Title: Metabolites in liver of Serpine2-floxed control mice after hepatic ischemia-reperfusion (rows 1–251 of 503)

Liver tissue was taken from mice carrying a floxed Serpine2 allele without hepatocyte deletion, so the gene is intact. The mice had about 70% of the liver made ischemic for 90 minutes, followed by 6 hours of reperfusion. Serpine2 encodes protease nexin-1, a serine protease inhibitor that acts on thrombin and urokinase-type proteases. The extracts were surveyed by untargeted liquid chromatography-mass spectrometry in both polarities.

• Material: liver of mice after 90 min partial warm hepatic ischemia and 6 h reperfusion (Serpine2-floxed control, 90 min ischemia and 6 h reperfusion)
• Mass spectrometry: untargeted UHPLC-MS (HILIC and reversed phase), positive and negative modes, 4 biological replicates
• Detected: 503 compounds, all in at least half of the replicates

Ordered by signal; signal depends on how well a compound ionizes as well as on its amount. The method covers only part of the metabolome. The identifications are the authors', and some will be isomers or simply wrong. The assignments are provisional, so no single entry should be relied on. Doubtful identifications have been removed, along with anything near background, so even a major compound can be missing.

• Urea
• Linoleic acid
• Choline
• PC 16:1_18:1
• CAR 2:0
• Leucine
• Valine
• Oleic acid
• Docosahexaenoic acid
• Creatine
• Palmitic acid
• PC 18:0_18:2
• Betaine
• Arachidonic acid
• Phosphate
• PC 16:0_22:6
• PC 16:0_18:1
• PC 16:0_20:4
• LPC 16:0
• Phenylalanine
• Isoleucine
• Taurine
• Lactic acid
• PC 18:0_20:4
• Stearic acid
• PC 18:0_22:6
• Gluconic acid
• LPE 18:0
• LPC 18:0
• Methionine
• PC 18:2_18:2
• Malic acid
• 2-Hydroxybutyric acid
• N,N,N-Trimethyl-5-aminovaleric acid
• Heme
• Proline
• LPC 18:2
• Carnitine
• 3-Hydroxybutyric acid
• EPA
• LPE 16:0
• Lysine
• Tyrosine
• PE 18:0_20:4
• PC 16:0_16:0
• PC 16:0_20:3
• PC 16:1_18:2
• Taurocholic acid
• PC 16:1_20:4
• PE 16:0_18:2
• Taurohyocholic acid
• Palmitoleic acid
• PE 18:0_22:6
• Threonic acid
• SM 18:1;O2/16:0
• alpha-Linolenic acid or gamma-Linolenic acid
• PE 18:0_18:2
• 2-Piperidone
• PE 16:0_20:4
• CAR 3:0
• PC 18:1_20:4
• PC 20:4_20:4
• Alanine
• PC 18:2_20:4
• PC 18:0_18:1
• LPC 22:6
• alpha-Muricholic acid
• 2-Hydroxy-3-methylbutyric acid
• Adenosine
• CAR 4:0
• Lauric acid
• PC 18:0_20:3
• Phenylacetylglycine
• LPC 18:1
• Tryptophan
• Xanthine
• PC 16:0_16:1
• Pipecolic acid
• FA 20:3
• PC 18:1_22:6
• Succinic acid
• LPE 18:1
• Sebacic acid
• LPA 16:0
• Uracil
• Pantothenic acid
• Glutamine
• Glutamic acid
• FA 22:5
• Glucuronic acid
• AMP
• Spermidine
• Threonine
• CAR 4:0;OH
• PC 15:0_18:2
• Citric acid
• LPE 20:4
• Myristic acid
• Picolinic acid
• Acisoga
• PE 18:1_18:2
• Nonanoic acid
• LPE 18:2
• Azelaic acid
• PE 18:1_22:6
• Trimethylamine N-oxide
• LPC 20:4
• Caprylic acid
• PE 18:1_20:4
• Citric acid or Isocitric acid
• Allantoin
• PC 14:0_18:2
• Cholic acid
• Hypoxanthine
• 3-Hydroxyanthranilic acid
• PC 35:2
• Inosine
• Glycerol 3-phosphate
• N-Acetylthreonine
• FA 20:1
• Stachydrine
• PC 38:7
• N6,N6,N6-Trimethyllysine
• Kynurenine
• 3-Hydroxysebacic acid
• PE 40:8
• 2-Hydroxy-3-methylpentanoic acid
• CAR 18:2
• Sphinganine
• CAR 5:0
• Dihydrouracil
• FA 20:2
• Glutathione disulfide
• Hydroxypyruvic acid
• Isovalerylglycine
• LPI 18:0
• Sphingosine
• PC 35:3
• PC 34:0
• PC 33:1
• LPA 18:0
• Butyrylglycine
• PE 18:2_20:4
• p-Cresol sulfate
• SM 18:1;O2/18:0
• Phosphoethanolamine
• Cer 18:1;O2/16:0
• Methylimidazoleacetic acid
• PE 18:2_18:2
• Oxalic acid
• Taurodeoxycholic acid
• Adenine
• Cytosine
• PC 40:5
• Glutaric acid
• Uridine
• PC 18:2_19:0
• Hydroxyphenyllactic acid
• Malonic acid
• Acetylcholine
• Glucose
• LPA 18:1
• Capric acid
• Aspartic acid
• 3-Hydroxyisovaleric acid
• FA 17:1
• 3-Hydroxyisovalerylcarnitine
• PC 38:2
• SM 34:0;O2
• PC 35:1
• Pimelic acid
• 4-Pyridoxic acid
• Phosphocholine
• LPC 17:0
• Glycine
• Trigonelline
• CAR 5:0;DC
• Taurohyodeoxycholic acid
• FA 16:2
• SM 18:2;O2/22:0
• PC 14:0_16:0
• N-Acetylasparagine
• PC 31:0
• Putrescine
• Pentadecanoic acid
• Octadecadienedioic acid
• Pyridoxamine
• UMP
• 2-Hydroxyglutaric acid
• Citrulline
• 2-Aminoadipic acid
• LPA 18:2
• CAR 12:0
• 3-Methylglutarylcarnitine
• Hexadecanedioic acid
• Heptadecanoic acid
• S-Adenosylhomocysteine
• Kynurenic acid
• SM 38:1;O2
• Glucose 6-phosphate or Fructose 6-phosphate
• LPE 22:5
• Ribose 5-phosphate
• PC 15:0_20:4
• GMP
• Ergothioneine
• LPE 17:0
• LPC 16:1
• Quinolinic acid
• PE 16:0_18:1
• Xanthosine
• Deoxycholic acid
• Succinylglycine
• Glycerophosphocholine
• Anthranilic acid
• 1-Methyladenosine
• 12-HETE
• SM 18:2;O2/16:0
• N-Acetylisoputreanine
• Adrenic acid
• ADP
• 1-Methylhistidine
• Ethanolamine
• 3-Methylcrotonylglycine
• LPI 20:4
• Tetradecanedioic acid
• Cytidine
• N6-Methyllysine
• Glutathione
• PC 39:4
• Acetylglycine
• Histamine
• C-Glycosyltryptophan
• Guanosine
• LPS 22:6
• Suberic acid
• PE 16:1_18:2
• 3-Hydroxy-3-methylglutaric acid
• Serotonin
• PC 20:4_22:6
• LPC 20:0
• 4-Guanidinobutanoic acid
• Riboflavin
• Phenyl glucuronide
• PE 36:5
• Thioproline
• p-Cresol glucuronide
• Heptanoic acid
• Thymine
• Myristoleic acid
• CAR 6:0
• N-Acetylvaline

Urea leads the list, in keeping with the liver's urea cycle, and taurine-conjugated bile acids such as taurocholic and taurohyocholic acid appear alongside alpha-muricholic acid, a bile acid characteristic of rodents. Phosphatidylcholines, free polyunsaturated fatty acids, short-chain acylcarnitines and branched-chain amino acids make up much of the rest of the upper ranks. The tissue was taken during reperfusion injury and holds blood, so some compounds may come from plasma rather than hepatocytes.